TG 18:2_38:2

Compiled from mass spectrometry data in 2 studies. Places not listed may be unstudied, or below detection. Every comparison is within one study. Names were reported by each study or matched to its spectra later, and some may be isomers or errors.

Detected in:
* breast cancer cell lines (Homo sapiens) — 1 study
* EO771 cells (Mus musculus) — 1 study

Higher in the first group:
* palmitoleic acid (5 µM, 2 days) vs DMSO [mouse EO771 breast cancer cells]: 4.3x (n=3)